== SM 40:3;O2 ==

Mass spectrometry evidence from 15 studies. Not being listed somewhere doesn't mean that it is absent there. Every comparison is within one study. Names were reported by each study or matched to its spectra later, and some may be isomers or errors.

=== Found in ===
blood plasma (Homo sapiens)	5 studies
blood serum (Mus musculus)	2 studies
kidney marrow (Danio rerio)	1 study
neuroblastoma PDX-derived organoid cells (Homo sapiens)	1 study
breast milk (Homo sapiens)	1 study
feces (Homo sapiens)	1 study
blood serum (Homo sapiens)	1 study
lens fiber cells (Mus musculus)	1 study
epididymal white adipose tissue (Mus musculus)	1 study
liver (Mus musculus)	1 study
visceral white adipose tissue (Mus musculus)	1 study
blood plasma (Mus musculus)	1 study
blood serum (Rattus norvegicus)	1 study

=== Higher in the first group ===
high-fat diet vs standard diet, NQO1 transgenic — blood serum of adult male C57BL/6J mice — 1.5-fold (n=5)